## Metabolites in hemolymph plasma of Pacific white shrimp (Litopenaeus vannamei) infected with Vibrio parahaemolyticus after control dsRNA, positive ion mode

Pacific white shrimp were injected every 24 h with a control double-stranded RNA against green fluorescent protein and then infected with Vibrio parahaemolyticus, a shrimp pathogen. Twenty-four hours later, hemolymph was collected into cold EDTA and centrifuged to remove hemocytes and bacteria, and the plasma was profiled by untargeted reverse-phase LC-MS/MS in positive mode. Each sample combines hemolymph from several shrimp.

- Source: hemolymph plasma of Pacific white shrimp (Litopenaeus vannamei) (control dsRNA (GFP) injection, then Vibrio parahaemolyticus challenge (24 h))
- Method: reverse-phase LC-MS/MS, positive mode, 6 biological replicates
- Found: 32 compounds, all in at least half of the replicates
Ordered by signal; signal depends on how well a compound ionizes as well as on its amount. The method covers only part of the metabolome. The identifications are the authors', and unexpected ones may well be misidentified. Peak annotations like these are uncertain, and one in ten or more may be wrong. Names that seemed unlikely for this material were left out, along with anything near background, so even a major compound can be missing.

- PC 16:0_20:5
- PC 18:0_20:4
- Betaine
- Sphinganine
- Hypoxanthine
- LPC 16:0
- LPC 18:1
- Trigonelline
- LPC 18:2
- Arginine
- Inosine
- N-Acetylalanine
- N6,N6,N6-Trimethyllysine
- Pro-Thr
- Carnitine
- Proline
- Trimethylamine N-oxide
- Guanine
- Pantothenic acid
- CAR 2:0
- Guanosine
- CAR 3:0
- Glycerophosphocholine
- Uracil
- CAR 4:0
- Pyroglutamic acid
- Riboflavin
- Ser-Leu
- Ala-Leu
- Thymine
- Xanthine
- Phe-Gly

Glycine betaine and trigonelline, osmolytes typical of marine crustaceans, rank high alongside phosphatidylcholines bearing 20:5 and 20:4 chains. The osmolyte trimethylamine N-oxide, purine metabolites such as hypoxanthine, inosine, guanine and xanthine, and carnitine with its acetyl, propionyl and butyryl esters, are also present.